# Leaf polar metabolites in Arabidopsis thaliana Col-0 after stepwise acclimation to 25 mM NaCl versus no salt

Soil-grown Arabidopsis thaliana Col-0 plants were irrigated with nutrient solution containing 10 mM NaCl from 8 days after imbibition. The salt was raised to 25 mM after 4 days and held there until harvest at 24 days after imbibition. Unsalted plants served as controls, and polar extracts of rosette leaves were profiled by gas chromatography with time-of-flight mass spectrometry.

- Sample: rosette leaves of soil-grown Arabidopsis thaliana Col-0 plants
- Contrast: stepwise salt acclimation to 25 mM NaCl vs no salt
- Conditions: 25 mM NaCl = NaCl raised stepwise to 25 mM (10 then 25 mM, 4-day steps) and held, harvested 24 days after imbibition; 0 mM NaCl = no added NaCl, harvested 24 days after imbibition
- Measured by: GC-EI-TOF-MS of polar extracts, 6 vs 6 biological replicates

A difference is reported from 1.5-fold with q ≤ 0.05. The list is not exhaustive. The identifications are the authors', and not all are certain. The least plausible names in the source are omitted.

Of 34 compounds tested, 5 were higher and 5 lower in “25 mM NaCl” than in “0 mM NaCl”.

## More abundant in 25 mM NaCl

| Name | Fold | Consistent replicates |
| --- | --- | --- |
| Proline | 3.2× | 6/6 |
| Putrescine | 2.1× | 6/6 |
| Threonine | 2× | 6/6 |
| Phenylalanine | 1.9× | 6/6 |
| Glycine | 1.8× | 6/6 |

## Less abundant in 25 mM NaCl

| Compound | Fold | Consistent replicates |
| --- | --- | --- |
| Fumaric acid | 7.8× | 6/6 |
| Phosphate | 3.5× | 6/6 |
| Succinic acid | 2.9× | 6/6 |
| Fructose | 2.2× | 6/6 |
| Malic acid | 2.1× | 6/6 |

Amino acids and a polyamine rise with salt, with proline the largest, followed by putrescine, threonine, phenylalanine and glycine. Fumarate, succinate and malate fall, together with phosphate and fructose. Together these describe a shift from organic acids toward amino acids.